# Rat INS-1 beta-cells with 10 mM phenylalanine versus standard medium: polar metabolites (HILIC, negative ion mode)

Rat INS-1 insulinoma beta-cells were cultured for 24 h in RPMI-1640 with phenylalanine raised to 10 mM, far above its usual level in the medium, and compared with cells in unmodified medium. Phenylalanine is an essential aromatic amino acid that is incorporated into protein or hydroxylated to tyrosine. Polar metabolites were profiled by hydrophilic interaction chromatography with negative-mode mass spectrometry.

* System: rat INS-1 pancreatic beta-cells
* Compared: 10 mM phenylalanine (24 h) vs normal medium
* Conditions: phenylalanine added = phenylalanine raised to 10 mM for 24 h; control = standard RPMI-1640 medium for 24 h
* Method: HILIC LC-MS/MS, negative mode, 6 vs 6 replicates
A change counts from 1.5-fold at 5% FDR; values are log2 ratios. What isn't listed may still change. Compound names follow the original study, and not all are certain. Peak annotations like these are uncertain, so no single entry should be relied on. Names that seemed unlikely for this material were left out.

Of 92 compounds tested, 1 was higher and 1 lower in “phenylalanine added” than in “control”.

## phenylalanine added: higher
metabolite	log2_ratio	same_direction_in	q
Phenylalanine	+7.1	6/6	1e-10

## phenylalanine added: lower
compound	log2_ratio	same_direction_in	q
Malic acid	-1.6	6/6	0.03

Intracellular phenylalanine rises very strongly, reflecting uptake from the supplemented medium. Malic acid, a citric acid cycle intermediate, decreases.